Title: 3-Hydroxy-2-ethylpropionic acid

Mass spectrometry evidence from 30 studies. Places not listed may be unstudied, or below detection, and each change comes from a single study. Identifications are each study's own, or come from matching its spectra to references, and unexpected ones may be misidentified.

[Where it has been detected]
blood plasma (Homo sapiens) — 11 studies
blood serum (Homo sapiens) — 6 studies
blood serum (Mus musculus) — 6 studies
urine (Homo sapiens) — 4 studies
bronchial epithelial lining fluid (Homo sapiens) — 1 study
sputum (Homo sapiens) — 1 study
pancreas (Homo sapiens) — 1 study
blood plasma (Mus musculus) — 1 study
fetal serum (Mus musculus) — 1 study
quadriceps muscle (Mus musculus) — 1 study
feces (Mus musculus) — 1 study
cecal content (Rattus norvegicus) — 1 study
blood serum (Rattus norvegicus) — 1 study